Title: Mesotaenium endlicherianum metabolites 1 hour after a 3-hour UV-B exposure versus control light

The zygnematophyte alga Mesotaenium endlicherianum, a close relative of land plants, was grown on solid medium and given UV-B (peak 311 nm, 1.7–2.9 W/m²) on top of growth light for 3 hours. The UV lamps were then switched off and cells were sampled one hour later, at 4 hours, alongside cells kept under growth light throughout. Metabolites were measured by reversed-phase LC-MS in negative ion mode.

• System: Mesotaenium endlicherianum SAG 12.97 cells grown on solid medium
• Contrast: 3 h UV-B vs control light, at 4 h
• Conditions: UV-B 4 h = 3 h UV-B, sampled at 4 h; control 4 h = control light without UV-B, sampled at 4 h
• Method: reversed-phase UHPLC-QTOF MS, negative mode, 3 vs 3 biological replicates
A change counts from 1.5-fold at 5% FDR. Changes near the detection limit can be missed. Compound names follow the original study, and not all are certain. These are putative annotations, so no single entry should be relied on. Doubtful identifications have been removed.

Of 41 compounds compared, 16 were higher and 7 lower in “UV-B 4 h” than in “control 4 h”.

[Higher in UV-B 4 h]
• Ketoleucine; 9.9x
• Isoleucine; 6.4x
• Xanthine; 6.3x
• 3-Methyl-2-oxobutanoic acid; 3.9x
• 5'-Methylthioadenosine; 3.8x
• Phenylalanine; 3.7x
• Tryptophan; 3.4x
• Uridine; 2.3x
• Alanine; 2.2x
• Guanosine; 2.2x
• Succinic acid; 2.2x
• UDP-galactose; 1.9x
• Fumaric acid; 1.7x
• 9'-cis-Neoxanthin; 1.6x
• myo-Inositol; 1.5x
• Glutamic acid; 1.5x

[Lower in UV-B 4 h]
• cis-Aconitic acid; 5.9x
• Sedoheptulose 7-phosphate; 2.1x
• IMP; 1.9x
• NADP+; 1.8x
• AMP; 1.8x
• Arginine; 1.7x
• GMP; 1.6x

An hour into recovery, isoleucine, phenylalanine, tryptophan and xanthine stay elevated, and succinic and fumaric acids are higher as well. cis-Aconitic acid drops most, and the nucleotide monophosphates AMP, GMP and IMP are lower along with NADP+ and sedoheptulose 7-phosphate.